Heart lipids after four weeks of swimming versus sedentary C57BL/6J mice, negative-mode LC-MS

C57BL/6J mice swam for four weeks, a standard model of exercise-induced physiological cardiac hypertrophy, and their hearts were compared with those of sedentary mice. Lipids were extracted and profiled by reverse-phase LC-MS in negative ion mode. The study links exercise-driven heart growth to increased cytosolic NADPH from the pentose phosphate pathway, which also supplies reducing power for lipid synthesis.

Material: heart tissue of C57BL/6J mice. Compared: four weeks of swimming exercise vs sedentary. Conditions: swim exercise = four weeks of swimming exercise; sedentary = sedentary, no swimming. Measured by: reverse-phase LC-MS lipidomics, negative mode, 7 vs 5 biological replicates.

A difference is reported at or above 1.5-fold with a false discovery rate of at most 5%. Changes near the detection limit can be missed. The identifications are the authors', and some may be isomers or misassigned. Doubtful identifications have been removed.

Of 132 compounds compared, 7 were higher and 5 lower in “swim exercise” than in “sedentary”.

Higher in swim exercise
name	fold	consistent_replicates
PE 18:1_18:2	2×	7/7
PG 16:0_18:2	1.8×	7/7
PE 16:0_18:2	1.7×	7/7
PE 18:0_18:2	1.6×	7/7
PC 18:2_18:2	1.6×	7/7
PC 18:1_18:2	1.5×	7/7
PG 18:1_18:2	1.5×	7/7

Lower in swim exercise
molecule	fold	consistent_replicates
PC 22:6_22:6	1.8×	7/7
LPC 22:6	1.7×	7/7
PI 18:0_22:5	1.7×	7/7
PI 18:0_22:6	1.7×	7/7
FA 22:4	1.6×	7/7

Species carrying linoleate (18:2), such as PE 18:1_18:2, PE 16:0_18:2 and PC 18:2_18:2, are higher after swimming, while several species with very-long polyunsaturated chains (22:6, 22:5, 22:4) are lower, including LPC 22:6 and PI 18:0_22:6. This points to a shift in membrane acyl-chain makeup, not a change in one lipid class. Exercise can also alter food intake, which affects tissue fatty-acid composition.